Title: PE 38:7

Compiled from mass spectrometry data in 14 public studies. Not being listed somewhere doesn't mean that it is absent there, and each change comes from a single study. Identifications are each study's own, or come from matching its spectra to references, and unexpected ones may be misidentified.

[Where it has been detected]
  heart (Mus musculus)  2 studies
  young adult (Caenorhabditis elegans)  1 study
  copepodite (Calanus helgolandicus with Calanus finmarchicus)  1 study
  brain (Eleutheronema tetradactylum)  1 study
  blood plasma (Gadus morhua)  1 study
  Huh7 cells (Homo sapiens)  1 study
  gingiva (Homo sapiens)  1 study
  esophageal squamous cell carcinoma cells (Homo sapiens)  1 study
  gastrocnemius muscle (Mus musculus)  1 study
  inner ear (Mus musculus)  1 study
  brown adipose tissue (Mus musculus)  1 study
  ovary (Mytilus edulis)  1 study
  testis (Mytilus edulis)  1 study

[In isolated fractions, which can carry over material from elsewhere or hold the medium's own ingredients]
  liver, microsomes (Gadus morhua)  1 study
  hepatocytes, lipid droplets (Mus musculus)  1 study